TG 10:0_16:0_18:1

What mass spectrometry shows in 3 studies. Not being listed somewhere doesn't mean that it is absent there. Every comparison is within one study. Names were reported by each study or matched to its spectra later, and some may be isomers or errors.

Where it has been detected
• breast milk (Homo sapiens)	1 study
• liver (Mus musculus)	1 study
• milk (Mus musculus)	1 study

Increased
• hepatocyte PGC-1α4 overexpression vs Alb-Cre control, females on MASLD diet — liver of female mice fed a high-fat, high-fructose, cholesterol-rich diet — 1.9× (n=10)